**TG 22:4_32:1**

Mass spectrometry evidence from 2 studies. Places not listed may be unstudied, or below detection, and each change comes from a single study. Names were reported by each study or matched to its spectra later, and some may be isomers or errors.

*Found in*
breast cancer cell lines (Homo sapiens) — 1 study
EO771 cells (Mus musculus) — 1 study

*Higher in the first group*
mouse EO771 breast cancer cells; palmitoleic acid (5 µM, 2 days) vs DMSO: 4.3x (n=3)